Fission yeast (Schizosaccharomyces pombe) metabolites in 0.4% versus 2% glucose, positive-mode HILIC LC-MS

Wild-type haploid Schizosaccharomyces pombe was cultured in EMM2 minimal medium with 0.4% glucose (22 mM), a fifth of the standard amount, and compared with cells in 2% glucose. Whole-cell polar metabolites were measured by HILIC LC-MS in positive ion mode and identified against authentic standards.

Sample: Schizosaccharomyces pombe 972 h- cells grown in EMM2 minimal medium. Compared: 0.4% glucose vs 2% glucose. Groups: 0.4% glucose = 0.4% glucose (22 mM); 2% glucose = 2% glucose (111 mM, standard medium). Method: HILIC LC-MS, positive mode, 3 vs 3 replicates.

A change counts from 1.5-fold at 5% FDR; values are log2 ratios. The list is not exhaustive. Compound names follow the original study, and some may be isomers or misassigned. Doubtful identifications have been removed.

Of 24 compounds compared, none was higher and 1 lower in “0.4% glucose” than in “2% glucose”.

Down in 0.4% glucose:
compound	log2_ratio	replicates_agreeing	q
Adenosine	-1.5	3/3	0.01

Adenosine is lower at 0.4% glucose.